# 5-Hydroxypicolinic acid

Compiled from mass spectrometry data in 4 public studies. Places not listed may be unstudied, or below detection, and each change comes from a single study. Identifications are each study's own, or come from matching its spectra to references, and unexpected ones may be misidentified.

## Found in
• feces (Homo sapiens); 2 studies
• urine (Homo sapiens); 1 study
• cecal contents (Mus musculus); 1 study